Tunicamycin versus solvent control in roots of Arabidopsis ire1a ire1b seedlings complemented with IRE1B: lipid changes

A line in which the ire1a ire1b double mutant carries a wild-type IRE1B gene was grown in vitro for 14 days on medium with tunicamycin or DMSO, and its roots were profiled by lipidomics. Tunicamycin blocks N-linked glycosylation in the endoplasmic reticulum and causes ER stress. IRE1B is one of the two Arabidopsis IRE1 sensors that activate the unfolded protein response.

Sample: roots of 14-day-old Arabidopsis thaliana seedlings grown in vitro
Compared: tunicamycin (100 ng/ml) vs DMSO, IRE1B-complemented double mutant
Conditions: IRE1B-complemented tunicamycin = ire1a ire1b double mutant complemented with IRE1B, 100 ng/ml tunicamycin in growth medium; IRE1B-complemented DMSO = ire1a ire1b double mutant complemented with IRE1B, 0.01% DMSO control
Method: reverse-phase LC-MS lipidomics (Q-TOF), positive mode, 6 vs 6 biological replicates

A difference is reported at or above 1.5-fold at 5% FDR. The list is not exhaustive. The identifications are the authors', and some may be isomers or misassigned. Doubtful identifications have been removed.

Of 90 compounds compared, none was higher and 3 lower in “IRE1B-complemented tunicamycin” than in “IRE1B-complemented DMSO”.

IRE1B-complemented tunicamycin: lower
compound,factor
TG 18:1_18:1_18:1,3.8x
TG 16:0_18:1_18:2,2.5x
Docosyl caffeate,1.6x

Only decreases pass the threshold here. Two of them are oleate-containing triacylglycerols. The third is docosyl caffeate, an alkyl hydroxycinnamate ester of the kind associated with root suberin and waxes.